Title: PE O-16:0_18:1

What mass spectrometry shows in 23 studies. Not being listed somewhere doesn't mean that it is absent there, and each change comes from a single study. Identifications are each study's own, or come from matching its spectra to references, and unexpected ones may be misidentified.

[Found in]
- blood serum (Homo sapiens)  2 studies
- HCT116 cells (Homo sapiens)  2 studies
- MDA-MB-231 cells (Homo sapiens)  1 study
- blood plasma (Homo sapiens)  1 study
- colorectal tumor (Homo sapiens)  1 study
- A549 cells (Homo sapiens)  1 study
- A549 cells (Homo sapiens with Alphainfluenzavirus influenzae)  1 study
- 786-O xenograft tumor (Homo sapiens with Mus musculus)  1 study
- saliva (Homo sapiens)  1 study
- PANC-1 cells (Homo sapiens)  1 study
- SW1990 cells (Homo sapiens)  1 study
- breast cancer cell lines (Homo sapiens)  1 study
- synovial fluid (Homo sapiens)  1 study
- EO771 cells (Mus musculus)  1 study
- cancer-associated adipocytes (Mus musculus)  1 study
- skin (Mus musculus)  1 study
- colon (Mus musculus)  1 study
- blood serum (Mus musculus)  1 study
- testis (Mus musculus)  1 study
- hippocampus (Mus musculus)  1 study
- gill (Penaeus vannamei)  1 study
- backfat (Sus scrofa)  1 study
- liver (Sus scrofa)  1 study
- blubber (Tursiops truncatus)  1 study

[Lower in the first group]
- palmitoleic acid (5 µM, 2 days) vs DMSO [mouse EO771 breast cancer cells]: 1.9× (n=3)
- ECI2 overexpression vs negative control vector [human HCT116 colorectal cancer cells]: 2.2× (n=3)
- JTC801 (3.5 µM, 12 h) vs untreated [human SW1990 pancreatic cancer cells]: 1.8× (n=6)